**Leaf polar metabolites in Arabidopsis thaliana Col-0 after stepwise acclimation to 50 mM NaCl versus no salt**

Arabidopsis thaliana Col-0 plants grown in soil were irrigated with nutrient solution whose NaCl content was raised in 4-day steps from 10 to 25 to 50 mM, starting 8 days after imbibition. The plants were then held at 50 mM until harvest at 24 days after imbibition. Rosette leaves of salted and unsalted plants were extracted, and their polar metabolites were measured by gas chromatography with time-of-flight mass spectrometry.

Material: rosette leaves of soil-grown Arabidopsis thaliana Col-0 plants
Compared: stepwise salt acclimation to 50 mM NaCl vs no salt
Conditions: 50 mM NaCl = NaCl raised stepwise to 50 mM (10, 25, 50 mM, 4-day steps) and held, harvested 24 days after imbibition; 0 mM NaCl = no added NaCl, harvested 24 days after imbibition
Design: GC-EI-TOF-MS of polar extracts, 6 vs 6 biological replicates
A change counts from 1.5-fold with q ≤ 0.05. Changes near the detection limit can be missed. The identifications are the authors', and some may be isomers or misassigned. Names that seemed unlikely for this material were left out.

Of 34 compounds tested, 1 was higher and 3 lower in “50 mM NaCl” than in “0 mM NaCl”.

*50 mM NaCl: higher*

| molecule | fold change |
| --- | --- |
| Putrescine | 5-fold |

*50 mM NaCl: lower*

| metabolite | fold change |
| --- | --- |
| Fumaric acid | 23-fold |
| Succinic acid | 7.2-fold |
| Phosphate | 6-fold |

Putrescine, a polyamine that accumulates in many plants under salt and osmotic stress, rises fivefold. Fumarate drops very sharply, and succinate and phosphate also decline.